Lipids identified in human blood plasma from colon cancer patients and healthy controls

Fasting venous blood plasma from people with histologically confirmed colon cancer, sampled before surgery or other treatment, and from healthy non-smoking volunteers was extracted with chloroform and methanol. The extracts were analysed by reverse-phase liquid chromatography with high-resolution mass spectrometry that fragments all ions together, and lipids were matched against lipid databases. This list names lipids reported across all samples together, without amounts.

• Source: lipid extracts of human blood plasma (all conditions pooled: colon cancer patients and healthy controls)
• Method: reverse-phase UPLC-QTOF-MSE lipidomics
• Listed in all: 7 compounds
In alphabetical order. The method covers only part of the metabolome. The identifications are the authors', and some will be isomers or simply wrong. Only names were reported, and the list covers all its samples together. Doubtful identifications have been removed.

PC 16:0_20:4; PC 16:0_22:6; PC 18:0_18:2; PC 18:0_20:4; TG 16:0_16:0_18:1; TG 16:0_18:1_18:1; TG 18:0_18:0_18:1.

The names are phosphatidylcholines and triacylglycerols built from the palmitic, stearic, oleic, linoleic, arachidonic and docosahexaenoic acid chains that dominate circulating lipoproteins. The annotations are putative matches based on accurate mass and fragments.